**Metabolites detected in the phloem of mature aspen (Populus tremula) stems by GC-MS**

Stem blocks holding bark and the outer annual rings were cut at about 3 m height from 47-year-old aspen trees of one clone in northern Sweden, in midsummer during active wood formation. The blocks were frozen and cut into thin tangential cryosections running from the bark inward to mature wood, and the tissue in each section was identified anatomically. Sections identified as phloem were extracted and profiled by gas chromatography–mass spectrometry after silylation. Phloem is the living bark tissue that carries sugars from the leaves.

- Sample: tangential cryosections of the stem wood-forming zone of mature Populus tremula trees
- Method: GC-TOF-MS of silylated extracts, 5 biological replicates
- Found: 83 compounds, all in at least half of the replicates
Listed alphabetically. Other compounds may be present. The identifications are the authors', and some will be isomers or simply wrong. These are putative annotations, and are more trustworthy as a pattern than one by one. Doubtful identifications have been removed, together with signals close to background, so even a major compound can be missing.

| Molecule | Found in |
| --- | --- |
| 1-Caffeoylquinic acid | 5/5 |
| 2-Oxoglutaric acid | 5/5 |
| 4-Hydroxybenzoic acid | 5/5 |
| Adipic acid | 5/5 |
| Alanine | 5/5 |
| alpha-Linolenic acid | 5/5 |
| AMP | 4/5 |
| Arachidic acid | 5/5 |
| Ascorbic acid | 5/5 |
| Aspartic acid | 5/5 |
| Benzoic acid | 5/5 |
| beta-Sitosterol | 5/5 |
| Catechin | 5/5 |
| cis-Aconitic acid | 5/5 |
| Citric acid | 5/5 |
| Dehydroascorbic acid | 5/5 |
| Ethanolamine | 5/5 |
| Ferulic acid | 5/5 |
| Fructose | 5/5 |
| Fructose 6-phosphate | 5/5 |
| Fumaric acid | 5/5 |
| GABA | 5/5 |
| Galactinol | 5/5 |
| Galactonic acid | 5/5 |
| Glucaric acid | 5/5 |
| Gluconic acid | 5/5 |
| Gluconolactone | 5/5 |
| Glucose 6-phosphate | 5/5 |
| Glutamic acid | 5/5 |
| Glutamine | 5/5 |
| Glutaric acid | 5/5 |
| Glyceric acid | 5/5 |
| Glycerol | 5/5 |
| Glycerol 3-phosphate | 5/5 |
| Glycine | 5/5 |
| Glycolic acid | 5/5 |
| Heptadecanoic acid | 5/5 |
| Inositol 1-phosphate | 5/5 |
| Isocitric acid | 5/5 |
| Isoleucine | 5/5 |
| Lactic acid | 5/5 |
| Lauric acid | 5/5 |
| Leucine | 5/5 |
| Linoleic acid | 5/5 |
| Maleic acid | 5/5 |
| Malic acid | 5/5 |
| Maltotriose | 5/5 |
| myo-Inositol | 5/5 |
| Nicotinic acid | 5/5 |
| Nonanoic acid | 5/5 |
| Oleic acid | 5/5 |
| Ornithine | 5/5 |
| Oxalic acid | 5/5 |
| Palmitic acid | 5/5 |
| Phenylalanine | 5/5 |
| Phosphate | 5/5 |
| Pipecolic acid | 5/5 |
| Proline | 5/5 |
| Putrescine | 5/5 |
| Pyruvic acid | 5/5 |
| Raffinose | 5/5 |
| Rhamnose | 5/5 |
| Salicin | 5/5 |
| Salicortin | 5/5 |
| Salicyloylsalicin | 5/5 |
| Sedoheptulose 7-phosphate | 5/5 |
| Serine | 5/5 |
| Shikimic acid | 5/5 |
| Sinapyl alcohol | 5/5 |
| Spermidine | 5/5 |
| Squalene | 5/5 |
| Stearic acid | 5/5 |
| Succinic acid | 5/5 |
| Sucrose | 5/5 |
| Threonine | 5/5 |
| trans-Aconitic acid | 5/5 |
| Tremulacin | 5/5 |
| Tremuloidin | 5/5 |
| Tryptophan | 5/5 |
| Uracil | 5/5 |
| Urea | 5/5 |
| Valine | 5/5 |
| Xylulose 5-phosphate | 5/5 |

Besides sugars, organic acids and amino acids of central metabolism, the list contains the salicinoids salicin, salicortin, tremulacin, tremuloidin and salicyloylsalicin. These phenolic glycosides are characteristic defence compounds of willows and poplars. Ornithine, putrescine and spermidine of polyamine metabolism were also detected.